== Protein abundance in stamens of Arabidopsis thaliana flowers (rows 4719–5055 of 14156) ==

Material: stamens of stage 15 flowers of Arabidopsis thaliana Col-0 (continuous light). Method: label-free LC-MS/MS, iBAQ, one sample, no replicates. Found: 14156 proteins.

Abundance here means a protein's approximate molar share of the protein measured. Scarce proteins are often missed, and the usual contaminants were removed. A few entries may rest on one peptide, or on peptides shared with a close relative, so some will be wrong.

Cleavage and polyadenylation specificity factor subunit 2 (CPSF100) [Q9LKF9]: 18 ppm; YCF37 [AT2G23670]: 18 ppm; Uncharacterized protein At2g44970 (At2g44970) [AT2G44970]: 18 ppm; Protein-tyrosine-phosphatase IBR5 (IBR5) [Q84JU4]: 18 ppm; Phospholipid-transporting ATPase 1 (ALA1) [P98204]: 18 ppm; CYP81K1 [AT5G10610]: 18 ppm; 5-formyltetrahydrofolate cyclo-ligase, mitochondrial (5FCL) [Q8L539]: 18 ppm; Vacuolar protein sorting-associated protein 24 homolog 1 (VPS24-1) [Q9FFB3]: 18 ppm; Probable serine/threonine-protein kinase PBL11 (PBL11) [P43293]: 18 ppm; Pentatricopeptide repeat-containing protein At4g18520, chloroplastic (PCMP-A2) [Q0WNP3]: 18 ppm; CBS domain-containing protein CBSX1, chloroplastic (CBSX1) [O23193]: 18 ppm; 26S proteasome non-ATPase regulatory subunit 3 homolog B (RPN3B) [Q9LQR8]: 18 ppm; Uncharacterized protein At5g50100, chloroplastic (At5g50100) [Q8W485]: 18 ppm; Cytochrome B5 isoform C (CYTB5-C) [Q9ZNV4]: 18 ppm; Amidophosphoribosyltransferase 1, chloroplastic (ASE1) [Q9SI61]: 18 ppm; AT5G43460: 18 ppm; Splicing factor SF3a60 homolog (ATO) [Q9FG01]: 18 ppm; DCD (Development and Cell Death) domain protein (At5g61910) [AT5G61910]: 18 ppm; Biotin synthase, mitochondrial (BIO2) [P54967]: 18 ppm; Probable mitochondrial import receptor subunit TOM40-2 (TOM40-2) [Q9SX55]: 18 ppm; Subtilisin-like protease SBT5.4 (SBT5.4) [F4JXC5]: 18 ppm; Cell division protein FtsY homolog, chloroplastic (CPFTSY) [O80842]: 18 ppm; Transcription factor BIM2 (BIM2) [Q9CAA4]: 18 ppm; Sugar transporter ERD6-like 6 (At1g75220) [Q9FRL3]: 18 ppm.
5'-3' exoribonuclease 3 (XRN3) [Q9FQ03]: 18 ppm; Cryptochrome DASH, chloroplastic/mitochondrial (CRYD) [Q84KJ5]: 18 ppm; Zinc finger CCCH domain-containing protein 64 (At5g56900) [Q84WU9]: 18 ppm; (thale cress) hypothetical protein (At5g10830) [AT5G10830]: 18 ppm; Dual specificity phosphatase Cdc25 (CDC25) [Q8GY31]: 18 ppm; At1g21350 (At1g21350) [AT1G21350]: 18 ppm; Uncharacterized protein (At5g65650) [AT5G65650]: 18 ppm; Protein TIC 62, chloroplastic (TIC62) [Q8H0U5]: 18 ppm; RING-type E3 ubiquitin transferase (At3g61180) [AT3G61180]: 18 ppm; TPR1 [AT4G30480]: 18 ppm; Accelerated cell death 11 (ACD11) [O64587]: 18 ppm; Cytochrome P450 71B6 (CYP71B6) [O65787]: 18 ppm; Aluminum induced protein with YGL and LRDR motifs (At3g15450) [AT3G15450]: 18 ppm; UDP-glycosyltransferase 71C5 (UGT71C5) [Q9FE68]: 18 ppm; Dihydroneopterin aldolase 2 (FOLB2) [Q9FM54]: 18 ppm; Phosphoglycerate mutase family protein (At4g38370) [AT4G38370]: 18 ppm; Ubiquitin-conjugating enzyme E2 variant 1A (UEV1A) [Q93YP0]: 18 ppm; Dehydrogenase/reductase SDR family member FEY (FEY) [F4JJR8]: 18 ppm; Lupeol synthase 1 (LUP1) [Q9C5M3]: 18 ppm; Structural maintenance of chromosomes protein 1 (SMC1) [Q6Q1P4]: 18 ppm; (thale cress) hypothetical protein (At1g24610) [AT1G24610]: 18 ppm; Zinc-binding dehydrogenase family protein (At3g59845) [AT3G59845]: 18 ppm; Oligopeptide transporter 1 (OPT1) [Q9FG72]: 18 ppm; Photosystem I reaction center subunit IV B, chloroplastic (PSAE2) [Q9S714]: 18 ppm.
Adenylate kinase 5, chloroplastic (At5g35170) [Q8VYL1]: 18 ppm; Protein CHLOROPLAST J-LIKE DOMAIN 1, chloroplastic (CJD1) [Q93WG3]: 18 ppm; IAA-alanine resistance protein 1 (IAR1) [Q9M647]: 18 ppm; Photosystem I assembly protein Ycf3 (ycf3) [P61843]: 18 ppm; UDP-glycosyltransferase 87A1 (UGT87A1) [O64732]: 18 ppm; Isoleucine--tRNA ligase, chloroplastic/mitochondrial (OVA2) [Q8RXK8]: 18 ppm; Inositol phosphorylceramide glucuronosyltransferase 1 (IPUT1) [Q8GWB7]: 18 ppm; Uncharacterized protein (At1g56423) [AT1G56423]: 18 ppm; Pectinesterase inhibitor 2 (PMEI2) [Q9LUV1]: 18 ppm; Vacuolar protein sorting-associated protein 35A (VPS35A) [Q7X659]: 18 ppm; WPP domain-interacting tail-anchored protein 1 (WIT1) [Q8L7E5]: 18 ppm; Plant cysteine oxidase 3 (PCO3) [Q1G3U6]: 18 ppm; Uncharacterized protein AT4g09340 (At4g09340) [AT4G09340]: 18 ppm; Large ribosomal subunit protein uL22c (rpl22) [P56795]: 18 ppm; Putative defensin-like protein 190 (At2g22807) [Q2V467]: 18 ppm; 2-isopropylmalate synthase 1, chloroplastic (IPMS1) [Q9LPR4]: 18 ppm; Mechanosensitive ion channel protein 1, mitochondrial (MSL1) [Q8VZL4]: 18 ppm; GDSL esterase/lipase At4g26790 (At4g26790) [Q8VY93]: 18 ppm; ELM2 domain protein (At1g26580) [AT1G26580]: 18 ppm; Methyltransferase (At5g01710) [AT5G01710]: 18 ppm; Pollen receptor-like kinase 6 (PRK6) [Q3E991]: 17 ppm; (thale cress) hypothetical protein (At1g28540) [AT1G28540]: 17 ppm; UDP-glycosyltransferase 73B1 (UGT73B1) [Q8VZE9]: 17 ppm; FT-interacting protein 3 (FTIP3) [Q9M2R0]: 17 ppm.
E3 ubiquitin-protein ligase RGLG2 (RGLG2) [Q9LY87]: 17 ppm; Probable protein phosphatase 2C 47 (At3g51470) [Q9SD02]: 17 ppm; Plant UBX domain-containing protein 1 (PUX1) [Q9LK22]: 17 ppm; Zinc finger AN1 and C2H2 domain-containing stress-associated protein 11 (SAP11) [Q8VZ42]: 17 ppm; GPI transamidase component family protein / Gaa1-like family protein (At5g19130) [AT5G19130]: 17 ppm; AT3G12915: 17 ppm; Anthranilate synthase beta subunit 1, chloroplastic (ASB1) [Q42565]: 17 ppm; Large ribosomal subunit protein bL19cy (At5g47190) [Q8RXX5]: 17 ppm; YTH domain-containing protein ECT1 (ECT1) [Q3MK94]: 17 ppm; Intermediate cleaving peptidase 55, mitochondrial (ICP55) [F4HZG9]: 17 ppm; UDP-arabinose 4-epimerase 1 (MUR4) [Q9SA77]: 17 ppm; SCY1-like protein 2 B (SCYL2B) [Q9C9H8]: 17 ppm; DELLA protein RGL2 (RGL2) [Q8GXW1]: 17 ppm; Hydrolase family protein / HAD-superfamily protein (At3g45740) [AT3G45740]: 17 ppm; At5g52190 (At5g52190) [AT5G52190]: 17 ppm; Actin-depolymerizing factor 5 (ADF5) [Q9ZNT3]: 17 ppm; IPI:F1: 17 ppm; Polyadenylate-binding protein RBP47C (RBP47C) [Q9SX79]: 17 ppm; Partial AB-hydrolase lipase domain-containing protein (At1g73920) [AT1G73920]: 17 ppm; Ammonium transporter 1 member 1 (AMT1-1) [P54144]: 17 ppm; Cullin-4 (CUL4) [Q8LGH4]: 17 ppm; Probable E3 ubiquitin-protein ligase ARI8 (ARI8) [Q8W468]: 17 ppm; Probable transcription factor At3g04930 (At3g04930) [Q9CAV7]: 17 ppm; Splicing factor-like protein 1 (SF1) [Q9LU44]: 17 ppm.
UDP-D-xylose:L-fucose alpha-1,3-D-xylosyltransferase MGP4 (MGP4) [Q9M146]: 17 ppm; Putative respiratory burst oxidase homolog protein H (RBOHH) [Q9FJD6]: 17 ppm; Transmembrane protein (At2g23940) [AT2G23940]: 17 ppm; Metallo-hydrolase/oxidoreductase superfamily protein (At1g25375) [AT1G25375]: 17 ppm; Alpha-1,6-mannosyl-glycoprotein 2-beta-N-acetylglucosaminyltransferase (At1g45150) [AT1G45150]: 17 ppm; (thale cress) hypothetical protein (At5g46620) [AT5G46620]: 17 ppm; Ras-related protein RABE1d (RABE1D) [Q9LZD4]: 17 ppm; Ubiquitin carboxyl-terminal hydrolase 8 (UBP8) [Q9C585]: 17 ppm; Ribosome-recycling factor, chloroplastic (At3g01800) [AT3G01800]: 17 ppm; Probable arabinose 5-phosphate isomerase (SETH3) [Q9M1T1]: 17 ppm; Zinc finger CCCH domain-containing protein 32 (At2g47850) [Q84W91]: 17 ppm; LYR motif-containing protein At3g19508 (At3g19508) [Q1G3M2]: 17 ppm; AP-3 complex subunit mu (AP3M) [F4I562]: 17 ppm; At1g12850/F13K23_8 (At1g12850) [AT1G12850]: 17 ppm; Casein kinase 1-like protein 12 (CKL12) [Q8VYK9]: 17 ppm; ATPase 7, plasma membrane-type (AHA7) [Q9LY32]: 17 ppm; Small ribosomal subunit protein uS9y (RPS16B) [Q9M8X9]: 17 ppm; (thale cress) hypothetical protein (At3g03150) [AT3G03150]: 17 ppm; Probable ribose-5-phosphate isomerase 1 (RPI1) [Q9C998]: 17 ppm; Probable clathrin assembly protein At4g32285 (At4g32285) [Q8S9J8]: 17 ppm; AT3G07750: 17 ppm; Aspartate--tRNA ligase, chloroplastic/mitochondrial (At4g33760) [F4JJT9]: 17 ppm; P-loop containing nucleoside triphosphate hydrolases superfamily protein (At3g19740) [AT3G19740]: 17 ppm; Protein STRICTOSIDINE SYNTHASE-LIKE 4 (SSL4) [Q9SD07]: 17 ppm.
Flavonol 7-O-beta-glucosyltransferase UGT74F1 (UGT74F1) [O22820]: 17 ppm; Phosphoglycerate mutase family protein (At3g60440) [AT3G60440]: 17 ppm; FKBP12-interacting protein of 37 kDa (FIP37) [Q9ZSZ8]: 17 ppm; Tetraketide alpha-pyrone reductase 2 (TKPR2) [Q9CA28]: 17 ppm; NEDD8-activating enzyme E1 regulatory subunit AXL (AXL1) [Q9ZV69]: 17 ppm; Xylulose 5-phosphate/phosphate translocator, chloroplastic (XPT) [Q9LF61]: 17 ppm; (thale cress) hypothetical protein (At1g80890) [AT1G80890]: 17 ppm; PP2A regulatory subunit TAP46 (TAP46) [Q8LDQ4]: 17 ppm; Polyadenylate-binding protein RBP47B (RBP47B) [Q0WW84]: 17 ppm; Large ribosomal subunit protein mL43 (At3g59650) [AT3G59650]: 17 ppm; (thale cress) hypothetical protein (At2g24440) [AT2G24440]: 17 ppm; Disease resistance RPP13-like protein 4 (RPP13L4) [Q38834]: 17 ppm; Probable protein phosphatase 2C 69 (At5g10740) [Q8LAY8]: 17 ppm; Serine/threonine-protein kinase GRIK2 (GRIK2) [Q5HZ38]: 17 ppm; Inositol 3-kinase (At5g58730) [Q93Z01]: 17 ppm; Tetraspanin-6 (TET6) [Q9C7C1]: 17 ppm; ACD11 homolog protein (At4g39670) [Q8L7U7]: 17 ppm; Septum site-determining protein minD homolog, chloroplastic (MIND1) [Q9MBA2]: 17 ppm; Uncharacterized protein At4g02480 (At4g02480) [AT4G02480]: 17 ppm; MAG2-interacting protein 2 (MIP2) [Q9FIN7]: 17 ppm; Cation/H(+) antiporter 20 (CHX20) [Q9M353]: 17 ppm; Pectin lyase-like superfamily protein (At4g23500) [AT4G23500]: 17 ppm; LysM domain-containing GPI-anchored protein 3 (LYM3) [Q6NPN4]: 17 ppm; Tudor/PWWP/MBT superfamily protein (At5g10950) [AT5G10950]: 17 ppm.
Chloroplastic import inner membrane translocase subunit TIM22-2 (TIM22-2) [Q94EH2]: 17 ppm; ATE1 [AT1G13690]: 17 ppm; Chaperone protein dnaJ 13 (ATJ13) [Q39079]: 17 ppm; Glutaredoxin-C3 (GRXC3) [Q9FVX1]: 17 ppm; U1 small nuclear ribonucleoprotein A (U1A) [Q39244]: 17 ppm; Peroxidase 67 (PER67) [Q9LVL2]: 17 ppm; TPR8 (At4g08320) [AT4G08320]: 17 ppm; ATPase family AAA domain-containing protein FIGL1 (FIGL1) [F4JEX5]: 17 ppm; Monofunctional riboflavin biosynthesis protein RIBA 2, chloroplastic (RIBA2) [Q6NLQ7]: 17 ppm; Glucan endo-1,3-beta-glucosidase 13 (At5g56590) [Q9FJU9]: 17 ppm; S-adenosyl-L-methionine-dependent methyltransferases superfamily protein (At4g33110) [AT4G33110]: 17 ppm; Serine--tRNA ligase, chloroplastic/mitochondrial (OVA7) [Q8RWT8]: 17 ppm; Probable galactinol--sucrose galactosyltransferase 2 (RFS2) [Q94A08]: 17 ppm; Protein CURVATURE THYLAKOID 1B, chloroplastic (CURT1B) [Q8LCA1]: 17 ppm; Tropinone reductase homolog At2g29320 (At2g29320) [Q9ZW15]: 17 ppm; AT1G14820 protein (At1g14820) [AT1G14820]: 17 ppm; WEB family protein At1g12150 (At1g12150) [Q9FWW5]: 17 ppm; Protein RER1B (RER1B) [O48671]: 17 ppm; CASP-like protein 1D1 (At4g15610) [Q9FE29]: 17 ppm; Shikimate O-hydroxycinnamoyltransferase (HST) [Q9FI78]: 17 ppm; Probable starch synthase 4, chloroplastic/amyloplastic (SS4) [Q0WVX5]: 17 ppm; Cysteine-rich repeat secretory protein 38 (CRRSP38) [Q9LRJ9]: 17 ppm; Amino acid permease 1 (AAP1) [Q42400]: 17 ppm; WD repeat-containing protein LWD1 (LWD1) [Q9LPV9]: 17 ppm.
CREG-like beta-barrel domain-containing protein (At1g51560) [AT1G51560]: 17 ppm; Light-harvesting complex-like protein OHP2, chloroplastic (OHP2) [Q9FEC1]: 17 ppm; At1g75700 (At1g75510) [AT1G75510]: 17 ppm; Cytochrome P450 83B1 (CYP83B1) [O65782]: 17 ppm; KH domain-containing protein (At1g33680) [AT1G33680]: 17 ppm; SH3 domain-containing protein 1 (SH3P1) [Q9C865]: 17 ppm; GDT1-like protein 3 (At5g36290) [Q93Y38]: 17 ppm; Formyltetrahydrofolate deformylase 1, mitochondrial (PURU1) [Q93YQ3]: 17 ppm; Putative zinc-finger protein (At3g62240) [AT3G62240]: 17 ppm; Protein ACCUMULATION AND REPLICATION OF CHLOROPLASTS 6, chloroplastic (ARC6) [Q9FIG9]: 17 ppm; Serine/threonine-protein kinase BSK2 (BSK2) [Q9LS26]: 17 ppm; Heavy metal-associated isoprenylated plant protein 39 (HIPP39) [O03982]: 17 ppm; Sucrose transport protein SUC4 (SUC4) [Q9FE59]: 17 ppm; Plant UBX domain-containing protein 11 (PUX11) [Q9ZW74]: 17 ppm; Heat shock protein 90-1 (HSP90-1) [P27323]: 17 ppm; Shaggy-related protein kinase alpha (ASK1) [P43288]: 17 ppm; Serine carboxypeptidase-like 21 (SCPL21) [Q9LSV8]: 17 ppm; Ras-related protein RABA1e (RABA1E) [O49513]: 17 ppm; Putative lipid phosphate phosphatase 3, chloroplastic (LPP3) [Q8LFD1]: 17 ppm; At2g44210/F4I1.2 (At2g44210) [AT2G44210]: 17 ppm; J domain-containing protein (At2g20560) [AT2G20560]: 17 ppm; ATP-dependent (S)-NAD(P)H-hydrate dehydratase (At5g19150) [Q94AF2]: 17 ppm; Bifunctional L-3-cyanoalanine synthase/cysteine synthase D2 (CYSD2) [Q9SXS7]: 17 ppm; Mal d 1-associated protein (At2g35900) [AT2G35900]: 17 ppm.
3beta-hydroxysteroid-dehydrogenase/decarboxylase isoform 1 (3BETAHSD/D1) [Q9FX01]: 17 ppm; Uncharacterized protein At3g14075 (At3g14075) [AT3G14075]: 17 ppm; AT5G44020: 17 ppm; (thale cress) hypothetical protein (At4g30060) [AT4G30060]: 17 ppm; Beta-fructofuranosidase, insoluble isoenzyme CWINV1 (CWINV1) [Q43866]: 17 ppm; 26S proteasome non-ATPase regulatory subunit 1 homolog B (RPN2B) [Q9MAT0]: 17 ppm; DNA-directed RNA polymerases II, IV and V subunit 9B (NRPB9B) [Q8L5V0]: 17 ppm; Uncharacterized protein At2g16630 (At2g16630) [AT2G16630]: 17 ppm; Sodium/proton antiporter 1 (NHD1) [Q9LT68]: 17 ppm; Prefoldin subunit 1 (PFD1) [Q94AF7]: 17 ppm; Large ribosomal subunit protein uL4m (At2g20060) [AT2G20060]: 17 ppm; Replication protein A 32 kDa subunit B (RPA2B) [Q8LFJ8]: 17 ppm; Uncharacterized protein AT4g32920 (At4g32920) [AT4G32920]: 16 ppm; Protein RER1A (RER1A) [O48670]: 16 ppm; AT1G09710: 16 ppm; Histone deacetylase 6 (HDA6) [Q9FML2]: 16 ppm; (thale cress) hypothetical protein (At1g18660) [AT1G18660]: 16 ppm; Glutamyl-tRNA reductase-binding protein, chloroplastic (GLUTRBP) [Q9LU39]: 16 ppm; AT1G53400 protein (At1g53400) [AT1G53400]: 16 ppm; Probable aquaporin TIP5-1 (TIP5-1) [Q9STX9]: 16 ppm; (thale cress) hypothetical protein (At4g16710) [AT4G16710]: 16 ppm; At1g72690 (At1g72690) [AT1G72690]: 16 ppm; Small ribosomal subunit protein mS77 (rPPR2) (NFD5) [Q8LEZ4]: 16 ppm; Small ribosomal subunit protein eS26y (RPS26A) [P49206]: 16 ppm.
4-diphosphocytidyl-2-C-methyl-D-erythritol kinase, chloroplastic (ISPE) [O81014]: 16 ppm; Nuclear pore complex protein NUP205 (NUP205) [F4KBW6]: 16 ppm; Beta-amylase 3, chloroplastic (BAM3) [O23553]: 16 ppm; ER lumen protein retaining receptor family protein (At2g21190) [AT2G21190]: 16 ppm; Cytochrome P450 (At1g65670) [AT1G65670]: 16 ppm; Uncharacterized protein (At3g53560) [AT3G53560]: 16 ppm; Ras-related protein RABF2a (RABF2A) [P31582]: 16 ppm; Uncharacterized protein At5g14720 (At5g14720) [AT5G14720]: 16 ppm; At1g30130 (At1g30130) [AT1G30130]: 16 ppm; CBL-interacting serine/threonine-protein kinase 26 (CIPK26) [Q84VQ3]: 16 ppm; Probable receptor-like protein kinase At2g21480 (At2g21480) [Q9SJT0]: 16 ppm; AT3G15690: 16 ppm; Auxin response factor 8 (ARF8) [Q9FGV1]: 16 ppm; AT3G48050: 16 ppm; UDP-N-acetylglucosamine diphosphorylase 2 (GLCNAC1PUT2) [O64765]: 16 ppm; THUMP domain-containing protein (At5g12410) [AT5G12410]: 16 ppm; Transducin family protein / WD-40 repeat family protein (At3g33530) [AT3G33530]: 16 ppm; CRAL-TRIO domain-containing protein (At1g22180) [AT1G22180]: 16 ppm; Defensin-like protein 196 (ATTI4) [Q8RYE7]: 16 ppm; Magnesium-protoporphyrin IX monomethyl ester [oxidative] cyclase, chloroplastic (CRD1) [Q9M591]: 16 ppm; Large ribosomal subunit protein P2w (RPP2D) [Q9LXM8]: 16 ppm; (thale cress) hypothetical protein (At1g21370) [AT1G21370]: 16 ppm; AT5G39600: 16 ppm; Glucose-6-phosphate 1-dehydrogenase 1, chloroplastic (G6PD1) [Q43727]: 16 ppm.
Proline transporter 1 (PROT1) [P92961]: 16 ppm; Mitochondrial inner membrane protease ATP23 (ATP23) [Q9SRP6]: 16 ppm; Putative aquaporin NIP4-1 (NIP4-1) [Q9FIZ9]: 16 ppm; (thale cress) hypothetical protein (At5g66740) [AT5G66740]: 16 ppm; Large ribosomal subunit protein mL102 (rPPR5) (At2g37230) [Q9ZUU3]: 16 ppm; AAA-type ATPase family protein (At2g18330) [AT2G18330]: 16 ppm; Nuclear transcription factor Y subunit A-7 (NFYA7) [Q84JP1]: 16 ppm; Uncharacterized protein (At5g12240) [AT5G12240]: 16 ppm; Envelope glycoprotein B (At1g80540) [AT1G80540]: 16 ppm; Coatomer subunit zeta (At1g15370) [AT1G15370]: 16 ppm; Saccharopine dehydrogenase NADP binding domain-containing protein (At1g50450) [AT1G50450]: 16 ppm; Syntaxin-72 (SYP72) [Q94KK6]: 16 ppm; NF-YC11 [AT3G12480]: 16 ppm; Outer envelope protein 61 (OEP61) [B7ZWR6]: 16 ppm; Protein ANTHESIS POMOTING FACTOR 1 (APRF1) [Q9LYK6]: 16 ppm; CBS domain-containing protein CBSCBSPB1 (CBSCBSPB1) [Q9FMV3]: 16 ppm; Threonine dehydratase biosynthetic, chloroplastic (OMR1) [Q9ZSS6]: 16 ppm; Large ribosomal subunit protein bL28m (At4g31460) [AT4G31460]: 16 ppm; UPF0235 protein At5g63440 (At5g63440) [Q8GWQ6]: 16 ppm; Syntaxin-43 (SYP43) [Q9SUJ1]: 16 ppm; Sucrose synthase 3 (SUS3) [Q9M111]: 16 ppm; Phosphopantetheine adenylyltransferase (COAD) [Q9ZPV8]: 16 ppm; ARF guanine-nucleotide exchange factor GNL2 (GNL2) [F4K2K3]: 16 ppm; Translation elongation factor EF1B/ribosomal protein S6 family protein (At3g18760) [AT3G18760]: 16 ppm.
4-coumarate--CoA ligase-like 2 (4CLL2) [Q84P25]: 16 ppm; Dem-like protein (At4g33400) [AT4G33400]: 16 ppm; Large ribosomal subunit protein bL9c (At5g53070) [AT5G53070]: 16 ppm; Microtubule-associated protein RP/EB family member 1B (EB1B) [Q9FJJ5]: 16 ppm; Probable esterase KAI2 (KAI2) [Q9SZU7]: 16 ppm; Probable adenylate kinase 6, chloroplastic (At2g39270) [Q84JF7]: 16 ppm; GDSL esterase/lipase At5g42170 (At5g42170/At5g42160) [Q9FHW9]: 16 ppm; Probable carboxylesterase 7 (CXE7) [Q9ZQ91]: 16 ppm; Defective in cullin neddylation protein (At1g15860) [AT1G15860]: 16 ppm; AT3g56820/T8M16_150 (At3g56820) [AT3G56820]: 16 ppm; Vacuolar fusion protein CCZ1 homolog B (CCZ1B) [C0Z274]: 16 ppm; AT5G48650: 16 ppm; ARM repeat superfamily protein (At3g15180) [AT3G15180]: 16 ppm; Brefeldin A-inhibited guanine nucleotide-exchange protein 2 (BIG2) [Q9LZX8]: 16 ppm; Serine/threonine protein phosphatase 2A 57 kDa regulatory subunit B' epsilon isoform (B'EPSILON) [Q9SV41]: 16 ppm; Sulfiredoxin, chloroplastic/mitochondrial (SRX) [Q8GY89]: 16 ppm; SART-1 family protein DOT2 (DOT2) [Q9LFE0]: 16 ppm; Ubiquitin carboxyl-terminal hydrolase 10 (UBP10) [Q9ZSB5]: 16 ppm; Probable pinoresinol-lariciresinol reductase 3 (PLR3) [O65679]: 16 ppm; Large ribosomal subunit protein bL28c (RPL28) [O22795]: 16 ppm; Putative F-box/LRR-repeat protein At3g49150 (At3g49150) [Q9M3B7]: 16 ppm; Alpha/beta-Hydrolases superfamily protein (At5g18630) [AT5G18630]: 16 ppm; AT5G17910: 16 ppm; Thionin-2.1 (THI2.1) [Q42596]: 16 ppm.
Pirin-like protein 2 (PRN2) [Q9ZW82]: 16 ppm; DEK domain-containing chromatin-associated protein 1 (DEK1) [Q9SMM8]: 16 ppm; Myosin heavy chain-like (At5g41780) [AT5G41780]: 16 ppm; Protein ALTERED XYLOGLUCAN 9 (AXY9) [Q9M9N9]: 16 ppm; AT4G27640 protein (At4g27640) [AT4G27640]: 16 ppm; Protein SWEETIE (SWEETIE) [F4HRS2]: 16 ppm; DNA gyrase subunit B, mitochondrial (GYRBM) [Q94BZ7]: 16 ppm; Histone deacetylase 9 (HDA9) [Q8H0W2]: 16 ppm; tRNA (carboxymethyluridine(34)-5-O)-methyltransferase (TRM9) [Q94A09]: 16 ppm; Plant invertase/pectin methylesterase inhibitor superfamily protein (At3g36659) [AT3G36659]: 16 ppm; OCRE domain-containing protein (At5g09390) [AT5G09390]: 16 ppm; AP-5 complex subunit mu (AP5M) [Q8W0Z6]: 16 ppm; Trans-Golgi network-localized SYP41-interacting protein 1 (TNO1) [F4I9A2]: 16 ppm; Serine/threonine protein phosphatase 2A 59 kDa regulatory subunit B' gamma isoform (B'GAMMA) [Q8RW96]: 16 ppm; Probable galacturonosyltransferase 10 (GAUT10) [Q9SKT6]: 16 ppm; Lon protease homolog 2, peroxisomal (LON2) [O64948]: 16 ppm; GDP-Man:Man(3)GlcNAc(2)-PP-Dol alpha-1,2-mannosyltransferase (ALG11) [Q9XEE9]: 16 ppm; Protein EMBRYO SAC DEVELOPMENT ARREST 30 (EDA30) [F4J2C8]: 16 ppm; Inosine triphosphate pyrophosphatase (At4g13720) [Q8L968]: 16 ppm; Alpha/beta-Hydrolases superfamily protein (At5g21950) [AT5G21950]: 16 ppm; DEAD-box ATP-dependent RNA helicase 53, mitochondrial (RH53) [Q9LUW5]: 16 ppm; AT3G22810: 16 ppm; 1-deoxy-D-xylulose-5-phosphate synthase, chloroplastic (DXS) [Q38854]: 16 ppm; TRAF-type domain-containing protein (At1g09920) [AT1G09920]: 16 ppm.
ATMAP4K [AT1G53165]: 16 ppm; TPR4 [AT1G04530]: 16 ppm; Putative clathrin assembly protein At1g03050 (At1g03050) [Q9SA65]: 16 ppm; Kinesin-like protein KIN-14B (KIN14B) [Q9FKP4]: 16 ppm; Ras-related protein RABH1d (RABH1D) [Q9SID8]: 16 ppm; Peroxidase 47 (PER47) [Q9SZB9]: 16 ppm; DNA-directed RNA polymerase subunit (At1g01210) [AT1G01210]: 16 ppm; Importin subunit alpha-6 (IMPA6) [Q9FWY7]: 16 ppm; Uncharacterized protein At5g24690 (At5g24690) [AT5G24690]: 16 ppm; Hyccin (At5g64090) [AT5G64090]: 16 ppm; AT5G17440: 16 ppm; Glycine-rich RNA-binding protein 3, mitochondrial (RBG3) [Q9FNR1]: 16 ppm; Uncharacterized protein At1g78210 (At1g78210) [AT1G78210]: 16 ppm; Serine/threonine-protein phosphatase PP-X isozyme 1 (PPX1) [P48529]: 16 ppm; Pterin-4-alpha-carbinolamine dehydratase 2, mitochondrial (PDL2) [Q6QJ72]: 16 ppm; Vacuolar protein sorting-associated protein 60.1 (VPS60-1) [Q9LPN5]: 16 ppm; DNA-directed RNA polymerases II, IV and V subunit 9A (NRPB9A) [Q6NLH0]: 16 ppm; AT3G56750: 16 ppm; Peptidyl-prolyl cis-trans isomerase FKBP20-1 (FKBP20-1) [Q9M2S7]: 16 ppm; At3g52390 (At3g52390) [AT3G52390]: 16 ppm; Endoplasmic reticulum transmembrane protein (At1g11905) [AT1G11905]: 16 ppm; Heterodimeric geranylgeranyl pyrophosphate synthase large subunit 1, chloroplastic (GGPPS1) [P34802]: 16 ppm; Mitochondrial glycoprotein family protein (At2g41600) [AT2G41600]: 16 ppm; Reticulon-like protein B8 (RTNLB8) [Q9SS37]: 16 ppm.
Small ribosomal subunit protein mS79 (rPPR3b) (At3g13160) [Q9LK57]: 16 ppm.